== N-Methylproline ==

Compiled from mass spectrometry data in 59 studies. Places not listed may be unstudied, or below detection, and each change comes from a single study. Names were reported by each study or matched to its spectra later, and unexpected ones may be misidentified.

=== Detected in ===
- blood plasma (Homo sapiens) | 12 studies
- blood serum (Mus musculus) | 7 studies
- blood serum (Homo sapiens) | 6 studies
- urine (Homo sapiens) | 4 studies
- feces (Homo sapiens) | 3 studies
- feces (Mus musculus) | 3 studies
- breast milk (Homo sapiens) | 2 studies
- cecal contents (Mus musculus) | 2 studies
- blood plasma (Mus musculus) | 2 studies
- quadriceps muscle (Mus musculus) | 2 studies
- grain (Oryza sativa) | 2 studies
- leaf (Amaranthus caudatus) | 1 study
- seed (Amaranthus caudatus) | 1 study
- leaf (Amaranthus cruentus) | 1 study
- seed (Amaranthus cruentus) | 1 study
- leaf (Amaranthus hypochondriacus) | 1 study
- seed (Amaranthus hypochondriacus) | 1 study
- taproot (Beta vulgaris) | 1 study
- milk (Bos taurus) | 1 study
- feces (Felis catus) | 1 study
- colostrum (Homo sapiens) | 1 study
- bronchial epithelial lining fluid (Homo sapiens) | 1 study
- skin (Homo sapiens) | 1 study
- patient-derived xenograft tumor (Homo sapiens with Mus musculus) | 1 study
- breast tumor (Homo sapiens) | 1 study
- glioblastoma xenograft (Homo sapiens with Mus musculus) | 1 study
- pancreas (Homo sapiens) | 1 study
- seed (Medicago truncatula) | 1 study
- gastrocnemius muscle (Mus musculus) | 1 study
- lung (Mus musculus) | 1 study
- placenta (Mus musculus) | 1 study
- fetal serum (Mus musculus) | 1 study
- striatum (Mus musculus) | 1 study
- heart (Mus musculus) | 1 study
- brain (Mus musculus) | 1 study
- liver (Mus musculus) | 1 study
- cecal content (Rattus norvegicus) | 1 study
- blood serum (Rattus norvegicus) | 1 study
- blood serum (Sus scrofa) | 1 study
- heart (Sus scrofa) | 1 study
- grain (Triticum aestivum) | 1 study
- leaf (Vitis vinifera) | 1 study
- supragingival dental plaque (microbial community with Homo sapiens) | 1 study

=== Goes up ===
- EDTA blood plasma of adults; transplant recipients without GvHD (day 90) vs healthy sibling donors: 1.7-fold (n=31)
- EDTA blood plasma of adults; transplant recipients at acute GvHD onset vs healthy sibling donors: 1.8-fold (n=12)
- leaves of field-grown Vitis vinifera 'Malvasia Fina' vines; esca scorched leaves vs healthy vines: 1.9-fold (n=6)

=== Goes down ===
- human EDTA blood plasma from adults in HLA-identical sibling stem cell transplant pairs; acute GVHD onset vs no GVHD (day 90), allogeneic stem cell transplant recipients: 3.8-fold (n=26)
- human EDTA blood plasma from adults in HLA-identical sibling stem cell transplant pairs; transplant recipients at acute GVHD onset vs healthy sibling donors: 3.7-fold (n=26)
- cecal content of 7-week-old female C57BL/6 mice; Envigo (hyperparasitemia-susceptible) vs Jackson (resistant) vendor mice: 2.2-fold (n=6)
- feces of female C57BL/6J mice; antibiotic treatment vs untreated: 210-fold (n=8)
- dehusked grain of Hassawi red rice (Oryza sativa); multiplex Hd2/Hd4/Hd5/GS3/GN1a/Sd1 mutant vs wild type: 3.1-fold (n=3)
- leaves of 2-month-old greenhouse-grown Amaranthus cruentus plants; cultivar Hopi Red Dye vs Golden Giant: 1.6-fold (n=3)
- liver of C57BL/6 mice; postnatal day 56 vs postnatal day 21, vehicle-treated: 2-fold (n=6)